# Serum metabolites of Simmental cows in estrus compared with cows not in estrus (negative-ion LC-MS)

Blood serum from multiparous Simmental beef cows was profiled by untargeted liquid chromatography–mass spectrometry in negative ionization mode. Cows were classed as in estrus or not in estrus from behaviour, hormone levels and ovarian ultrasound at a single sampling time. Estrus is the receptive phase of the cycle, when estradiol is high and progesterone is low.

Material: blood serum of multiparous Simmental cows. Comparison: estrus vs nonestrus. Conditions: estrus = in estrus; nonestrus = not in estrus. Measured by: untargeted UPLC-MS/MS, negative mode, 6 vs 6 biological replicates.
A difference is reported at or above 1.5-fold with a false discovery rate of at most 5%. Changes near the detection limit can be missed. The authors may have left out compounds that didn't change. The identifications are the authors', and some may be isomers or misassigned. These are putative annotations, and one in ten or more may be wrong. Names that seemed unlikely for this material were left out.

Of 30 compounds compared, 1 was higher and none lower in “estrus” than in “nonestrus”.

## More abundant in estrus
Vaccenic acid: 7.9x, 6/6 agree.

Vaccenic acid, the trans-11 isomer of octadecenoic acid, was higher in cows in estrus. In ruminants it arises mainly from microbial biohydrogenation of dietary unsaturated fatty acids in the rumen. It has the same mass as oleic acid, so the isomer assignment rests on chromatographic and spectral matching, and each cow was sampled only once, so the comparison is between different animals.